Lipid profile of mouse CD8+ T cells after 48 h of activation compared with naive cells (positive-mode lipidomics)

Naive splenic CD8+ T cells from C57BL/6J mice were activated for 48 h with plate-bound anti-CD3, soluble anti-CD28 and interleukin-2, by which time they have become enlarged, proliferating blasts. Equal numbers of activated and naive cells were extracted and their lipids measured by reversed-phase LC-MS in positive ion mode.

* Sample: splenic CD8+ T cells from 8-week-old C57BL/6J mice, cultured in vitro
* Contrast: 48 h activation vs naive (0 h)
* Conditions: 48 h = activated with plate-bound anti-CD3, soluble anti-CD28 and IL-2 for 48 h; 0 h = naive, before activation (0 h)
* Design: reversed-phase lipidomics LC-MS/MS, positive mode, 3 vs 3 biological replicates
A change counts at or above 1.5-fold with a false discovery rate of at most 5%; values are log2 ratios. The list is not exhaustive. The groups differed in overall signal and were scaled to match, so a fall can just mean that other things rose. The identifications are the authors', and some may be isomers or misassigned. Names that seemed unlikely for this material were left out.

Of 71 compounds tested, 31 were higher and 11 lower in “48 h” than in “0 h”.

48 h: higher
PC O-36:1: +5.8, 3/3 agree, q=4e-11; PC O-32:1: +5.0, 3/3 agree, q=5e-11; LPC O-16:0: +4.1, 3/3 agree, q=1e-09; Cer 34:0;O2: +3.8, 3/3 agree, q=2e-10; PE 16:0_16:1: +3.7, 3/3 agree, q=2e-09; LPC O-18:0: +3.3, 3/3 agree, q=9e-08; PC 32:2: +3.1, 3/3 agree, q=7e-10; PC 32:1: +2.8, 3/3 agree, q=8e-10; PE 18:0_18:1: +2.7, 3/3 agree, q=1e-09; PC O-36:2: +2.6, 3/3 agree, q=1e-09; SM 32:1: +2.5, 3/3 agree, q=1e-08; PE O-16:1_18:1: +2.3, 3/3 agree, q=6e-09; SM 34:2: +2.1, 3/3 agree, q=6e-09; PE 18:0_20:3: +2.1, 3/3 agree, q=1e-08; PE 16:0_18:1: +2.0, 3/3 agree, q=5e-09; PC O-34:1: +1.7, 3/3 agree, q=2e-08; LPC 14:0: +1.7, 3/3 agree, q=6e-08; PC O-32:0: +1.6, 3/3 agree, q=5e-08; PC 34:3: +1.6, 3/3 agree, q=5e-08; PC O-16:0/22:6: +1.4, 3/3 agree, q=9e-08; Sphingosine: +1.3, 3/3 agree, q=2e-07; PC O-34:0: +1.3, 3/3 agree, q=6e-08.
PC 36:1: +1.3, 3/3 agree, q=7e-08; LPC 16:1: +1.3, 3/3 agree, q=7e-08; LPC 16:0: +1.2, 3/3 agree, q=3e-07; LPE 16:0: +1.1, 3/3 agree, q=6e-07; PC 30:0: +1.1, 3/3 agree, q=2e-07; PC O-34:2: +1.0, 3/3 agree, q=6e-07; LPC 18:0: +0.8, 3/3 agree, q=1e-05; LPE 18:0: +0.8, 3/3 agree, q=4e-06; PE O-16:1_22:5: +0.7, 3/3 agree, q=4e-06.

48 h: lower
SM 36:1: -3.7, 3/3 agree, q=1e-10; SM 38:1: -2.7, 3/3 agree, q=5e-10; PC 38:5: -2.4, 3/3 agree, q=8e-10; PC 38:4: -2.0, 3/3 agree, q=2e-09; PC 40:6: -1.6, 3/3 agree, q=4e-09; SM 40:1: -1.1, 3/3 agree, q=3e-08; SM 34:1: -0.8, 3/3 agree, q=2e-08; CAR 16:0: -0.8, 3/3 agree, q=3e-07; PC O-38:5: -0.8, 3/3 agree, q=4e-08; PE 38:4: -0.7, 3/3 agree, q=6e-08; SM 42:2: -0.7, 3/3 agree, q=3e-08.

Ether-linked PCs and lyso-ether PCs show large increases, led by PC O-36:1, PC O-32:1 and LPC O-16:0. Several sphingomyelins, particularly SM 36:1 and SM 38:1, decline, although SM 32:1 and SM 34:2 rise; the polyunsaturated PC 38:5, PC 38:4 and PC 40:6 also decline. Activated blasts are much larger than naive cells, so equal cell numbers carry more membrane lipid.